== TG 16:0_38:6 ==

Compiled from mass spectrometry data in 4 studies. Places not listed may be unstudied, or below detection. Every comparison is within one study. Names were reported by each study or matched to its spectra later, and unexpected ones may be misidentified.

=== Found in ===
* blood serum (Homo sapiens): 1 study
* blood plasma (Homo sapiens): 1 study
* breast cancer cell lines (Homo sapiens): 1 study
* EO771 cells (Mus musculus): 1 study

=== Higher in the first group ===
* palmitoleic acid (5 µM, 2 days) vs DMSO, in mouse EO771 breast cancer cells: 2.8-fold (n=3)